## Metabolites of Paris forrestii rhizome (positive ion mode)

The rhizome of Paris forrestii, like those of related Paris species, accumulates polyphyllins, the steroidal saponins valued in Chinese medicine. Rhizomes of 7-year-old plants were freeze-dried, extracted in aqueous methanol and analysed by targeted LC-MS/MS in positive ion mode.

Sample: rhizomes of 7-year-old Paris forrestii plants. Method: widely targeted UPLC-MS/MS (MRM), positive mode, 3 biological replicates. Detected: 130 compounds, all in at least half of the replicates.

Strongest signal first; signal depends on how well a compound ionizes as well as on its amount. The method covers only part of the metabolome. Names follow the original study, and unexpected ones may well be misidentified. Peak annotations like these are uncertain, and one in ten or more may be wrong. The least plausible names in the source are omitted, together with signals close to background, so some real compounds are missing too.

1. Arginine
2. Spirost-5-en-3-ol 3-O-glucosyl(1->4)galactoside
3. Leucine (tentative)
4. Glutamine
5. Proline (tentative)
6. Valine
7. Tryptophan (tentative)
8. Tyrosine (tentative)
9. Asparagine
10. LPE 18:2
11. Lysine
12. LPC 18:2
13. Pyroglutamic acid
14. Dioscin
15. LPC 16:0
16. Lys-Tyr
17. Histidine
18. Prosapogenin A (tentative)
19. Nicotinic acid
20. Lys-Gly
21. LPC 18:3
22. Glycerophosphocholine
23. Gln-Gly
24. Threonine (tentative)
25. S-Adenosylmethionine
26. Spirost-5-en-3-ol 3-O-glucosyl(1->4)-[rhamnosyl(1->2)]galactoside (tentative)
27. AMP
28. Citrulline
29. Polyphyllin C (tentative)
30. Pseudoprotodioscin (tentative)
31. Prosapogenin B (tentative)
32. Parisyunnanoside B
33. Ornithine
34. Arg-Tyr
35. Nicotianamine
36. LPE 16:0
37. dAMP
38. Spirost-5-ene-3,27-diol 3-O-rhamnosyl(1->2)[glucosyl(1->4)]glucoside (tentative)
39. LPE 18:3
40. Glutamic acid
41. Adenosine
42. Tyramine
43. Chonglouoside SL-1 (tentative)
44. Methionine sulfoxide
45. Glu-Arg
46. LPE 18:1 (tentative)
47. Pennogenin 3-O-glucoside (tentative)
48. trans-Aconitic acid
49. Lys-Asp (tentative)
50. Asp-Lys (tentative)
51. Nicotinamide
52. 1-Aminocyclopropanecarboxylic acid (tentative)
53. Phytosphingosine
54. Guanosine
55. Cys-Gly
56. Val-Tyr
57. Lys-Ala
58. Asp-Glu
59. CMP
60. Pro-Asn
61. Chonglouoside SL-11
62. MG 18:3
63. gamma-Glu-Val
64. Gly-Pro
65. Pro-Asp
66. IMP
67. GMP
68. LPC 18:0
69. Arg-Gly
70. Gln-Ile
71. Lys-Phe
72. Agmatine
73. Hypoxanthine
74. Gly-Phe (tentative)
75. Ser-Glu
76. Putrescine
77. Cycloartenol
78. Asp-Phe
79. gamma-Glu-Glu
80. Asn-Arg
81. Polyphyllin F
82. Gly-Trp
83. gamma-Glu-Tyr
84. NMN
85. Leu-Asp
86. LPE 16:1 (tentative)
87. Biotin
88. Guanine
89. Deoxycytidine
90. Ala-Met
91. Ser-Lys
92. His-Tyr
93. Tyr-His
94. Ala-His
95. Phe-Ser
96. MG 18:1
97. Spermine
98. MG 18:3 (tentative)
99. gamma-Glu-Met
100. Glycine
101. Parisvietnaside A
102. Cytidine
103. Spermidine
104. Ile-Asn
105. Pyridoxine
106. LPC 14:0
107. Phe-Ala
108. Tyr-Ala
109. Lys-Thr
110. Tyr-Gly (tentative)
111. Phe-His
112. S-Adenosylhomocysteine
113. Ser-Trp
114. Ile-Asp
115. Gly-Tyr (tentative)
116. Asn-Ile
117. Ile-His
118. Thr-Thr
119. Cystine
120. Polyphylloside E
121. Pennogenin 3-O-rhamnosyl(1-4)glucoside
122. Cystathionine
123. Cadaverine
124. Rutin (tentative)
125. Riboflavin
126. Lys-Asn
127. CDP-choline
128. Met-Thr
129. Gly-Glu
130. Epicatechin

Arginine gives the strongest signal. It is followed by a spirostanol glycoside (spirost-5-en-3-ol 3-O-glucosyl-galactoside) and by branched-chain and aromatic amino acids. Dioscin, prosapogenins A and B and several other steroidal glycosides also rank fairly high.